Culture-medium metabolites of wild-type and Nlrp3-knockout mouse macrophages with and without LPS and ATP (negative-mode LC-MS)

Mouse bone marrow-derived macrophages, wild type or lacking the inflammasome sensor NLRP3, were either left unstimulated or primed with bacterial lipopolysaccharide (LPS) for 4 hours and then given extracellular ATP for 30 minutes. LPS primes cells through TLR4, and ATP acting on the P2X7 receptor triggers NLRP3 inflammasome assembly, caspase-1 activation, IL-1β release and pyroptotic cell death. The conditioned medium was profiled by untargeted LC-MS.

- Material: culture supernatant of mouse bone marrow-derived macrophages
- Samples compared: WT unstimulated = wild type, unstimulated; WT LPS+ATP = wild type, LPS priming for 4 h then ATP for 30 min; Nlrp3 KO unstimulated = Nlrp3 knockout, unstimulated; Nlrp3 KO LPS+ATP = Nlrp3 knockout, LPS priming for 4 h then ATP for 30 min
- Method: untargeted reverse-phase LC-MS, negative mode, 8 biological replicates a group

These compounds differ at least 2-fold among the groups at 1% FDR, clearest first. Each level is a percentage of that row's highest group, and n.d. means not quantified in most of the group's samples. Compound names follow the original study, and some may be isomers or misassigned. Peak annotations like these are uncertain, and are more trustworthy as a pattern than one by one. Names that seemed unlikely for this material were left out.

FA 20:4: WT unstimulated = 7, WT LPS+ATP = 85, Nlrp3 KO unstimulated = 15, Nlrp3 KO LPS+ATP = 100; Docosahexaenoic acid: WT unstimulated = 22, WT LPS+ATP = 100, Nlrp3 KO unstimulated = 42, Nlrp3 KO LPS+ATP = 84; Ketoleucine: WT unstimulated = 56, WT LPS+ATP = 32, Nlrp3 KO unstimulated = 100, Nlrp3 KO LPS+ATP = 45; Hypoxanthine: WT unstimulated = 91, WT LPS+ATP = 42, Nlrp3 KO unstimulated = 100, Nlrp3 KO LPS+ATP = 57; IMP: WT unstimulated = 55, WT LPS+ATP = 100, Nlrp3 KO unstimulated = 51, Nlrp3 KO LPS+ATP = 49; PG 16:0_18:1: WT unstimulated = 57, WT LPS+ATP = 67, Nlrp3 KO unstimulated = 100, Nlrp3 KO LPS+ATP = 18; Itaconic acid: WT unstimulated = 29, WT LPS+ATP = 100, Nlrp3 KO unstimulated = 37, Nlrp3 KO LPS+ATP = 72; Pantothenic acid: WT unstimulated = 85, WT LPS+ATP = 40, Nlrp3 KO unstimulated = 100, Nlrp3 KO LPS+ATP = 36; Adenine: WT unstimulated = 20, WT LPS+ATP = 89, Nlrp3 KO unstimulated = 60, Nlrp3 KO LPS+ATP = 100; ADP: WT unstimulated = 30, WT LPS+ATP = 82, Nlrp3 KO unstimulated = 27, Nlrp3 KO LPS+ATP = 100.

Arachidonic acid and docosahexaenoic acid are highest after LPS plus ATP in both genotypes. Itaconic acid, a metabolite that LPS strongly induces in macrophages, peaks in stimulated wild-type cells. Adenine and ADP also peak in stimulated groups, which is expected because ATP added to the medium breaks down into these products.